Metabolites named in calf feces by negative-mode reverse-phase LC-MS

Fresh feces were taken from calves differing in residual feed intake, a measure of feed efficiency defined as the gap between actual feed intake and the intake predicted from growth and body weight. Samples from both groups were extracted in aqueous methanol and surveyed by untargeted liquid chromatography–mass spectrometry in negative ion mode. The list names compounds identified across all samples, without amounts.

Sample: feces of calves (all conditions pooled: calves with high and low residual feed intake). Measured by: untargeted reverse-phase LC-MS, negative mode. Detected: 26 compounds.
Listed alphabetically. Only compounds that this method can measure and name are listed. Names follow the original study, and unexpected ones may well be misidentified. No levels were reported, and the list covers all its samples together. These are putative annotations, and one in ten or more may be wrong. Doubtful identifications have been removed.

4-Pyridoxic acid
5-Hydroxyindoleacetic acid
5-Methyluridine
Biotin
Daidzein
Deoxyinosine
Deoxyuridine
Dihydrogenistein
Docosapentaenoic acid
Enterodiol
Enterolactone
Ferulic acid
Genistein
Inosine
N-Acetyltyrosine
Nonanoic acid
Oleic acid
p-Cresol sulfate
Palmitic acid
Pseudouridine
Tyr-Ile
Tyr-Leu
Uridine
Val-Leu
Xanthosine
Xanthurenic acid

Plant-derived compounds feature prominently: the soy isoflavones daidzein and genistein, ferulic acid, and products of the microbial conversion of plant compounds such as dihydrogenistein (from genistein) and the enterolignans enterodiol and enterolactone (from dietary lignans). Several other names, including p-cresol sulfate and xanthurenic acid, come from the metabolism of aromatic amino acids by gut bacteria or the host. Nucleosides and short dipeptides are also listed.